PE 37:5

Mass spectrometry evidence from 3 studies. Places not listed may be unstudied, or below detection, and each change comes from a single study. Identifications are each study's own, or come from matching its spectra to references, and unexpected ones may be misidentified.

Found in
- young adult (Caenorhabditis elegans) — 1 study
- liver (Mus musculus) — 1 study
- ovary (Mytilus edulis) — 1 study
- testis (Mytilus edulis) — 1 study

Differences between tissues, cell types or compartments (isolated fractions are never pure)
- Mytilus edulis | ovary vs testis | 11× lower (n=43)